# Brain metabolites in the stroked versus the opposite hemisphere of aged mice two weeks after distal middle cerebral artery occlusion

Aged male C57BL/6J mice underwent permanent distal middle cerebral artery occlusion, a model of cortical stroke. Two weeks later, tissue surrounding the lesion, spanning cortex, hippocampus and thalamus but excluding the infarct itself, was compared with the matching region of the opposite hemisphere from the same animals. Itaconate is made from cis-aconitate by the enzyme IRG1 (ACOD1) in activated macrophages and microglia, where it dampens inflammation and inhibits succinate dehydrogenase and glycolysis.

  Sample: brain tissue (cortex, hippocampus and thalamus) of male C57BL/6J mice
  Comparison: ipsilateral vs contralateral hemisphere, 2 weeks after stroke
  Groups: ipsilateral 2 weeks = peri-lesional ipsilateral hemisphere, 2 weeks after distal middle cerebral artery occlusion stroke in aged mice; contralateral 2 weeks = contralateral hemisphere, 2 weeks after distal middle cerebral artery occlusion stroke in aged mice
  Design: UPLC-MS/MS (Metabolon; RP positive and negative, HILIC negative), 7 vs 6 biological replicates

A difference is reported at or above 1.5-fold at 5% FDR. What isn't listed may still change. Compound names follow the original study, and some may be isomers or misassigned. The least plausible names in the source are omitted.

Of 638 compounds compared, 17 were higher and none lower in “ipsilateral 2 weeks” than in “contralateral 2 weeks”.

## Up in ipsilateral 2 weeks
  Itaconic acid; 7.5x, 7/7 agree
  Maltotriose; 3x, 7/7 agree
  Maltose; 2.8x, 7/7 agree
  Glucose; 2.7x, 7/7 agree
  Mannose 6-phosphate; 2.7x, 7/7 agree
  Galactose 1-phosphate; 2.6x, 7/7 agree
  Putrescine; 2.3x, 7/7 agree
  S-Lactoylglutathione; 2.2x, 7/7 agree
  Methylsuccinic acid; 2.1x, 7/7 agree
  CAR 24:1 (tentative); 2x, 6/6 agree
  N-Acetylputrescine; 2x, 7/7 agree
  Glucose 6-phosphate; 1.9x, 7/7 agree
  epsilon-(gamma-Glutamyl)lysine; 1.8x, 7/7 agree
  Uric acid; 1.7x, 7/7 agree
  Stachydrine; 1.6x, 7/7 agree
  Methyl glucopyranoside; 1.6x, 7/7 agree
  Galactosylhydroxylysine; 1.5x, 7/7 agree

Itaconate shows by far the largest rise, which fits an ongoing myeloid response in the tissue around the infarct. Free glucose, maltose, maltotriose and several sugar phosphates are also higher on the stroked side, as are putrescine, N-acetylputrescine and S-lactoylglutathione, a product of the glyoxalase pathway. The stroked-side sample borders the lesion and includes degenerating tissue, so part of the change may reflect an altered mix of cell types, including infiltrating immune cells.